Title: Serum metabolites in critical versus asymptomatic COVID-19 (positive ion mode)

Serum was taken from adults with COVID-19 in Hubei, China, in early 2020, after excluding people with major comorbidities. Critically ill patients needing ventilation or ICU care are compared with infected people without symptoms. Small molecules were profiled by untargeted reversed-phase LC-MS in positive ion mode.

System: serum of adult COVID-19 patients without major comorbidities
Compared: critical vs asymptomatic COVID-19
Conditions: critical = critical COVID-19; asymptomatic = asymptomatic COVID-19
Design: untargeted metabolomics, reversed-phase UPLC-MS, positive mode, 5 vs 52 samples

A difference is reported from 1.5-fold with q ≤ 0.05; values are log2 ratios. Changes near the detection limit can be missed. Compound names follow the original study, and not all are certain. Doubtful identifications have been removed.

Of 95 compounds tested, 21 were higher and 16 lower in “critical” than in “asymptomatic”.

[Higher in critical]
Palmitoleic acid: +2.3, 5/5 agree, q=1e-06; Docosapentaenoic acid: +2.3, 5/5 agree, q=1e-06; Pro-Leu: +2.2, 5/5 agree, q=1e-11; 4-Hydroxyphenylacetic acid: +1.9, 5/5 agree, q=2e-05; Phenylacetylglutamine: +1.8, 5/5 agree, q=0.001; Guanine: +1.8, 5/5 agree, q=2e-05; 3-Hydroxyphenylacetic acid: +1.7, 4/5 agree, q=0.0001; Oleic acid: +1.5, 5/5 agree, q=7e-06; 1-Methyladenosine: +1.4, 4/5 agree, q=0.0004; 1-Methylnicotinamide: +1.4, 5/5 agree, q=0.005; Anthranilic acid: +1.3, 5/5 agree, q=1e-07; Docosahexaenoic acid: +1.2, 5/5 agree, q=0.0003; Biotin: +1.2, 4/5 agree, q=2e-05; 1-Methyluric acid: +1.0, 4/5 agree, q=0.0003; Methylimidazoleacetic acid: +0.9, 5/5 agree, q=0.0002; 12,13-DiHOME: +0.9, 5/5 agree, q=0.05; Kynurenine: +0.8, 5/5 agree, q=0.0003; Phenylacetic acid: +0.7, 4/5 agree, q=0.0003; N6,N6,N6-Trimethyllysine: +0.7, 5/5 agree, q=0.002; Pantothenic acid: +0.6, 5/5 agree, q=0.002; Creatine: +0.6, 5/5 agree, q=0.004.

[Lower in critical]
Stachydrine: -3.1, 5/5 agree, q=0.0001; Leu-Pro: -2.0, 5/5 agree, q=0.005; Gly-Leu: -1.5, 5/5 agree, q=1e-05; Histidine: -1.3, 5/5 agree, q=4e-05; Arginine: -1.2, 5/5 agree, q=0.001; Lopinavir: -1.2, 5/5 agree, q=0.04; Uric acid: -1.2, 5/5 agree, q=2e-05; Hypoxanthine: -1.1, 5/5 agree, q=0.003; Glutamine: -1.0, 5/5 agree, q=9e-06; Methionine: -1.0, 5/5 agree, q=2e-05; Guanidoacetic acid: -0.9, 4/5 agree, q=0.005; Alanine: -0.8, 4/5 agree, q=0.0003; Indole-3-acetic acid: -0.8, 5/5 agree, q=0.003; Tyrosine: -0.8, 4/5 agree, q=0.04; Taurocholic acid: -0.7, 5/5 agree, q=0.02; Lysine: -0.6, 4/5 agree, q=0.008.

Arginine, histidine, glutamine, methionine and alanine are lower in critical illness. Free fatty acids and microbial aromatic products such as phenylacetylglutamine and 4-hydroxyphenylacetic acid are higher. Lower stachydrine, a dietary compound, and lower lopinavir, an antiviral, point to differences in diet and treatment between the groups.